**Amines and alkaloids in Ephedra monosperma bracts at the first developmental stage**

Bracts are the small modified leaves that enclose the reproductive cones of Ephedra. They were collected in late May from wild Ephedra monosperma plants in Qinghai, China, freeze-dried and extracted in methanol, then profiled by targeted LC-MS/MS. Ephedra is the natural source of ephedrine-type alkaloids, which the plant makes from phenylalanine.

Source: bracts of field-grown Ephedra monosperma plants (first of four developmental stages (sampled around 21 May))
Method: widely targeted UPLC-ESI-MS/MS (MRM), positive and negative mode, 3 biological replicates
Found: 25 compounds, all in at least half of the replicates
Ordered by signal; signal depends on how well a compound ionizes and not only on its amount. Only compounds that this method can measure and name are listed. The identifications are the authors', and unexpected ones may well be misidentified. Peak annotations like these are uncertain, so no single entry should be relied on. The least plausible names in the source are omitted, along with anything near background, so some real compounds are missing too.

Tryptamine
Ephedrine
Pipecolic acid
Spermine
Trigonelline
Cadaverine
Pseudoephedrine
Allantoin
Phosphocholine
Oxindole-3-acetic acid
Nicotianamine
Feruloylputrescine
Indole-3-acetic acid
N-Acetylputrescine
2-Aminobutyric acid
Tyramine (tentative)
Agmatine
Pyridoxamine
Dihydrozeatin riboside
Phosphoethanolamine
cis-Zeatin riboside
Spermidine
N-Feruloyltyramine
Cathinone
Zeatin

Tryptamine, ephedrine and pipecolic acid lead the list, followed by the polyamine spermine and trigonelline. Pseudoephedrine and cathinone were also detected; cathinone is a proposed precursor of the ephedrine alkaloids. Ranks reflect detector response, which differs between compounds, so they are not a direct measure of relative amounts.